== Metabolite changes in Aeromonas veronii C4 lacking tmRNA (ssrA deletion), positive-mode LC-MS ==

tmRNA, the product of the ssrA gene, frees stalled ribosomes through trans-translation and marks incomplete proteins for destruction. Loss of tmRNA in the fish pathogen Aeromonas veronii C4 leaves growth rate unchanged but raises persister formation against the β-lactam cefotaxime. Deletion and wild-type cells grown for 20 hours were compared by untargeted HILIC LC-MS in positive ion mode.

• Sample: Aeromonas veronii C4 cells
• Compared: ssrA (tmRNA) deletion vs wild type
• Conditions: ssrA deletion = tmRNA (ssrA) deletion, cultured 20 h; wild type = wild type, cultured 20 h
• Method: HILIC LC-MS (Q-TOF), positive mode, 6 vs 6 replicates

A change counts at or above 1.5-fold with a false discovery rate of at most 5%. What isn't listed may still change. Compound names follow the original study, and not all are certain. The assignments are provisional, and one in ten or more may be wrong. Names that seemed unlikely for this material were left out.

Of 48 compounds compared, 9 were higher and 1 lower in “ssrA deletion” than in “wild type”.

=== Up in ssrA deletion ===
molecule	factor	same direction in
Val-Ile	2.9-fold	6/6
Arg-Glu	2.9-fold	6/6
Guanosine	2.2-fold	6/6
Arg-Gln	2.1-fold	6/6
Phenylalanine	2.1-fold	6/6
Val-Val	1.9-fold	6/6
Inosine	1.8-fold	6/6
Thymine	1.7-fold	6/6
Xanthine	1.7-fold	6/6

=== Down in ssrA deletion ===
metabolite	factor	same direction in
Deoxyadenosine	2-fold	6/6

Dipeptides (Val-Ile, Arg-Glu, Arg-Gln, Val-Val) and purine nucleosides and bases (guanosine, inosine, xanthine) are higher in the deletion strain, while deoxyadenosine is lower. Only one deletion strain was compared with its parent.